# HexCer 18:1;O2/26:0

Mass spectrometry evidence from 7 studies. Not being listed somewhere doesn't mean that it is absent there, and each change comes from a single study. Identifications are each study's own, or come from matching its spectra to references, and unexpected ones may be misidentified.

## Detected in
blood serum (Homo sapiens) [2 studies]
cerebral cortex (Homo sapiens) [1 study]
EO771 cells (Mus musculus) [1 study]
skin (Mus musculus) [1 study]
brain (Mus musculus) [1 study]
bone marrow-derived megakaryocytes (Mus musculus) [1 study]

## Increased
day 3 vs day 1 of megakaryocyte differentiation — megakaryocytes differentiated in culture with thrombopoietin from bone marrow cells of adult C57BL/6J mice — 3.8x (n=3)
day 7 vs day 1 of megakaryocyte differentiation — megakaryocytes differentiated in culture with thrombopoietin from bone marrow cells of adult C57BL/6J mice — 2.1x (n=3)

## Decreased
palmitoleic acid (5 µM, 2 days) vs DMSO — mouse EO771 breast cancer cells — 4.8x (n=3)